# Root metabolites of Nicotiana tabacum under chemical, organic and bio-organic fertilizer (positive ion mode)

Tobacco was grown in rhizoboxes with chemical fertilizer alone, chemical plus organic fertilizer, or chemical plus an Aspergillus-amended bio-organic fertilizer. The amended fertilizer is intended to relieve continuous-cropping obstacles. Washed roots were profiled by widely targeted LC-MS/MS in positive ion mode.

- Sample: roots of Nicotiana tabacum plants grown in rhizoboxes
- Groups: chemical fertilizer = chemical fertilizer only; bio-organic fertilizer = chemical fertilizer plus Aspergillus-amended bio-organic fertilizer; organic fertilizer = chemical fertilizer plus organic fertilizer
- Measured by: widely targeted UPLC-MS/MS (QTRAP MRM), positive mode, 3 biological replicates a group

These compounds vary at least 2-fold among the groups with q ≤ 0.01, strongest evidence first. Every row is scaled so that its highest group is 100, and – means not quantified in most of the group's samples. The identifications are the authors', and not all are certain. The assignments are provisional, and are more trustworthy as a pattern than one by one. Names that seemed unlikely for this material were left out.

| Compound | chemical fertilizer | bio-organic fertilizer | organic fertilizer |
| --- | --- | --- | --- |
| N-p-Coumaroylspermidine | 9 | 100 | 66 |
| Proline (tentative) | 11 | 80 | 100 |
| Agmatine | 100 | 13 | 14 |
| N-Acetylputrescine | 100 | 10 | 13 |
| Caffeoyl-dihydrocaffeoyl spermidine | 9 | 100 | 62 |
| Trigonelline | 17 | 95 | 100 |
| Bis(caffeoyl)spermidine | 16 | 100 | 76 |
| LPC 18:1 | 100 | 30 | 47 |
| LPC 16:1 (tentative) | 100 | 21 | 40 |
| Tryptophan | 100 | 28 | 31 |
| Guanosine | 26 | 100 | 86 |
| p-Coumaroylputrescine | 25 | 100 | 60 |
| LPE 16:1 (tentative) | 100 | 34 | 39 |
| LPE 18:1 (tentative) | 100 | 42 | 56 |
| N-Caffeoyltyramine (tentative) | 35 | 59 | 100 |
| Feruloylputrescine | 31 | 100 | 73 |
| LPE 18:3 | 100 | 42 | 68 |
| N-Feruloyloctopamine (tentative) | 36 | 57 | 100 |
| LPE 18:2 | 100 | 44 | 71 |
| Pro-Pro | 40 | 66 | 100 |
| N-Acetylnornicotine | 91 | 42 | 100 |
| LPC 18:3 | 100 | 45 | 66 |
| 3-Oxo-alpha-ionol malonylglucoside | 100 | 44 | 60 |
| Indole-3-acetic acid | 100 | 36 | 48 |
| Scoparone | 100 | 42 | 98 |
| cis-Zeatin riboside | 32 | 100 | 89 |
| Cytidine | 50 | 100 | 66 |
| Thymidine | 65 | 45 | 100 |
| gamma-Glu-Leu | 55 | 49 | 100 |

Hydroxycinnamoyl spermidine and putrescine conjugates are lowest with chemical fertilizer alone and highest with the bio-organic fertilizer. In contrast, agmatine and N-acetylputrescine are several-fold higher with chemical fertilizer alone than under either amendment. Lysophosphatidylcholines and lysophosphatidylethanolamines also peak in the chemical-fertilizer roots.